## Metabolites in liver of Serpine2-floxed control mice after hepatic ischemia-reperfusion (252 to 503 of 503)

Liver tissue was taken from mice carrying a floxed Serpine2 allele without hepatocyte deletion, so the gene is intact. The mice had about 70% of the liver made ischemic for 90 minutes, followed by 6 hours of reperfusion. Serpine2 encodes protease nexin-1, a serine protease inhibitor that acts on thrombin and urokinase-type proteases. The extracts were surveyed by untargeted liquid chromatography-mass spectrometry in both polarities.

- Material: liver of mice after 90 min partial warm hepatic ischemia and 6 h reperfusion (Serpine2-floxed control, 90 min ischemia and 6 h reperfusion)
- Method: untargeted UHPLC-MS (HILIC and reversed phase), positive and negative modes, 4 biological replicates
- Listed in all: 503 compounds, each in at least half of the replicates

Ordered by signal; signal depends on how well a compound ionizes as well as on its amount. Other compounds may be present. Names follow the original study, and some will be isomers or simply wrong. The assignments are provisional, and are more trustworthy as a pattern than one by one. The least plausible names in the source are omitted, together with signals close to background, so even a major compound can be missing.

- Indoxyl sulfate
- LPE 20:5
- Palmitoylethanolamide
- N-Acetylglutamic acid
- Pseudouridine
- PC 34:4
- LPC 20:3
- Phenyllactic acid
- Arachidic acid
- gamma-Glu-Val
- LPE P-16:0
- Histidine
- N-Acetylglucosamine 1-phosphate
- Corticosterone
- LPC 15:0
- Pro-Hyp
- 2-Oxobutanoic acid
- N-Acetylneuraminic acid
- 5'-Methylthioadenosine
- LPI 16:0
- LPA 20:1
- FA 14:2
- Pyruvic acid
- 2-Aminobutyric acid
- LPC 18:3
- 2-Hydroxypalmitic acid
- Glyceric acid
- Guanine
- Methylhistamine
- Glycerophosphoinositol
- N6-Acetyllysine
- Cysteinesulfinic acid
- Dodecanedioic acid
- gamma-Glu-Phe
- SDMA or ADMA
- 5-Hydroxytryptophan
- Glycerophosphoethanolamine
- IMP
- 2-Hydroxystearic acid
- PC 20:4_20:5
- N-Acetylglutamine
- LPC 20:5
- 2-Methylglutaric acid
- Hippuric acid
- LPE 20:1
- PE 42:10
- N-Acetylhistidine
- Valerylglycine
- CMP
- SM 35:1;O2
- Cer 18:0;O2/16:0
- Undecanedioic acid
- Hexanoylglycine
- Octadecenedioic acid
- Sedoheptulose 7-phosphate
- LPC 20:1
- Citraconic acid
- Propionylglycine
- Isobutyrylglycine
- CAR 14:2;O
- N-Acetylleucine
- Fructoselysine
- Undecanoic acid
- 3-Phosphoglyceric acid
- N-Acetylornithine
- Deoxyuridine
- CAR 10:0
- Catechol sulfate
- LPE P-18:0
- 3-Hydroxyhexanoic acid
- Succinyladenosine
- LPI 18:1
- Erucic acid
- LPE 16:1
- Cysteine-glutathione disulfide
- Ursodeoxycholic acid
- gamma-Glu-Tyr
- Tiglylglycine
- LPS 20:4
- N-Acetylphenylalanine
- GABA
- LPC 14:0
- Pyridoxal 5'-phosphate
- Glycerophosphoserine
- LPI 18:2
- Homostachydrine
- 5-Methylcytosine
- Phenylacetic acid
- N-Formylkynurenine
- UDP-N-acetylglucosamine
- CAR 3:0;DC
- PC 33:0
- Cholesterol sulfate
- Glycerophosphoglycerol
- 6-Phosphogluconic acid
- Phosphocreatine
- PC 18:0_22:4
- SM 32:1;O2
- CAR 10:1
- Tridecanedioic acid
- Salicylic acid
- N6,N6-Dimethyllysine
- PC 22:6_22:6
- LPE 18:3
- Hydroxy-N6,N6,N6-trimethyllysine
- LPC 20:2
- Glucosamine 6-phosphate
- LPC 17:1
- LPS 16:0
- LPG 18:2
- alpha-Ketoglutaramic acid
- LPA 20:4
- CAR 4:0;DC
- Octadecanedioic acid
- 2-Oxoarginine
- gamma-Glu-Thr
- 2'-O-Methyluridine
- Enterolactone
- Indole-3-carboxylic acid
- PC 20:2_22:6
- Ala-Val
- 3-Hydroxydodecanoic acid
- LPC 24:0
- PE 22:6_22:6
- PE 16:0_16:0
- FA 12:1
- LPG 16:0
- Pyridoxal
- 4-Ethylphenyl sulfate
- Val-Leu
- Asparagine
- AICAR
- Phosphoenolpyruvic acid
- Gly-Leu
- LPC 22:0
- SM 18:2;O2/18:0
- Uric acid
- Mannitol or Sorbitol
- Suberylglycine
- CAR 10:1;O
- LPE P-18:1
- 10-Hydroxydecanoic acid
- Dihydrouridine
- PC 39:5
- Oleoyl ethanolamide
- LPE O-18:0
- Palmitoleoyl ethanolamide; found in 3 of 4
- Glyceraldehyde 3-phosphate
- N-Acetylglucosamine; found in 3 of 4
- Leu-Leu
- LPA 20:2
- CDP-ethanolamine
- FA 15:1
- 2-Oxoglutaric acid
- dTMP
- Nicotinamide riboside
- Deoxycytidine
- 2'-O-Methylguanosine
- Tyr-Gly
- Linoleoylglycine
- CAR 6:0;O2
- 4-Acetamidobutanoic acid
- LPA 17:0
- LPG 22:6
- N-Palmitoylglycine
- ATP
- Indolelactic acid
- FA 22:2
- Phe-Leu
- 12-HHTrE
- 7-Methylguanine
- Retinol
- Glycocholic acid
- 2-Hydroxymyristic acid
- Gly-Met
- FA 22:3
- 4-Hydroxyhippuric acid
- 1-Methylguanosine
- ADP-ribose
- Val-Val
- PE 22:4_22:6
- LPA 16:1
- Ser-Leu
- 2-Methylcitric acid or Homocitric acid
- Ala-Leu
- N-Lactoylleucine
- N-Acetylputrescine
- UDP-glucose
- FMN
- Leu-Ala
- N-Acetyltyrosine
- PRPP
- N-Acetylproline
- gamma-Glu-Ala
- Cyclo(Pro-Val)
- LPG 18:1
- FA 10:1
- Homocarnosine
- Gly-Ile
- Leu-Ile
- LPG 18:0
- N-Formylmethionine
- O-Sulfotyrosine
- Ser-Phe
- LPI 17:0
- Ile-Leu
- Gly-His
- 1-Methylpseudouridine
- N-Acetylarginine
- S-Adenosylmethionine
- Asp-Phe
- Stearoylglycine
- Taurodeoxycholic acid 3-sulfate
- Leu-Val
- S-Lactoylglutathione
- Phenylpyruvic acid; found in 3 of 4
- N-Acetylmethionine
- GDP
- Val-Phe
- 3-Hydroxydecanoic acid
- LPA 15:0
- Thr-Leu
- N-Oleoylglycine
- S-Sulfocysteine
- Lauroylglycine
- Lys-Ile
- Cystathionine
- N-Acetyltryptophan
- Ile-Val
- Fructose 1,6-bisphosphate
- Phe-Phe
- N-Acetylcarnosine; found in 3 of 4
- 5-Hydroxyindoleacetic acid
- Xanthosine 5'-monophosphate
- His-Leu
- Leu-Tyr
- Ile-Ile
- N-Lactoyl-phenylalanine
- LPA 14:0
- LPS 18:1
- 4-Methylcatechol sulfate; found in 3 of 4
- NAD+; found in 2 of 4
- Glycohyocholic acid; found in 2 of 4
- Lys-Leu; found in 2 of 4
- gamma-Glu-Gln; found in 2 of 4
- Cysteic acid
- LPG 20:4; found in 3 of 4
- Sucrose; found in 2 of 4
- Genistein; found in 2 of 4
- Xanthurenic acid; found in 2 of 4
- CDP; found in 3 of 4
- Taurochenodeoxycholic acid 3-sulfate; found in 2 of 4